## Short-chain fatty acids in mouse intestinal contents after renal ischemia-reperfusion, with and without Clostridium butyricum

Mice underwent sham surgery or bilateral renal ischemia-reperfusion, a standard model of acute kidney injury; one injured group was also given oral spores of Clostridium butyricum, a bacterium that ferments carbohydrates to butyrate. Short-chain fatty acids were measured in intestinal contents by targeted GC-MS.

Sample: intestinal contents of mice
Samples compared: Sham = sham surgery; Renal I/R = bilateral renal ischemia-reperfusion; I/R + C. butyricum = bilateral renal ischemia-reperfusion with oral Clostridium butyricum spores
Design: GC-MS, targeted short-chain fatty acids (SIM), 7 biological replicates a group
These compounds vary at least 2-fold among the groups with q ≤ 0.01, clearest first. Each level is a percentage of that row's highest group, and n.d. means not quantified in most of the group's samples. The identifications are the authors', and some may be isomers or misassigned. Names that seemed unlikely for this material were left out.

Valeric acid  Sham = 100, Renal I/R = 13, I/R + C. butyricum = 35
Butyric acid  Sham = 100, Renal I/R = 17, I/R + C. butyricum = 42
Caproic acid  Sham = 100, Renal I/R = 17, I/R + C. butyricum = 43
Isobutyric acid  Sham = 100, Renal I/R = 33, I/R + C. butyricum = 48
Propionic acid  Sham = 100, Renal I/R = 48, I/R + C. butyricum = 66
Isovaleric acid  Sham = 100, Renal I/R = 42, I/R + C. butyricum = 51

Every acid that varies is highest in sham mice. Valeric, butyric and caproic acids fall most after kidney injury (to 13–17% of sham) and recover only partly with spores (35–43%), whereas propionic, isobutyric and isovaleric acids drop less.